**DG 36:5**

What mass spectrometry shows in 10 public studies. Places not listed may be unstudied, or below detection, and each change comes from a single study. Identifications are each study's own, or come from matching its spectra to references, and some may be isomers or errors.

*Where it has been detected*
• blood plasma (Homo sapiens) | 2 studies
• seedling (Arabidopsis thaliana) | 1 study
• copepodite (Calanus helgolandicus with Calanus finmarchicus) | 1 study
• seed (Chenopodium album) | 1 study
• seed (Chenopodium formosanum) | 1 study
• seed (Chenopodium quinoa) | 1 study
• breast milk (Homo sapiens) | 1 study
• gastrocnemius muscle (Mus musculus) | 1 study
• brown adipose tissue (Mus musculus) | 1 study
• leaf (Zea mays) | 1 study

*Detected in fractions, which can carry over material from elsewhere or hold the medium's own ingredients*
• hepatocytes, lipid droplets (Mus musculus) | 1 study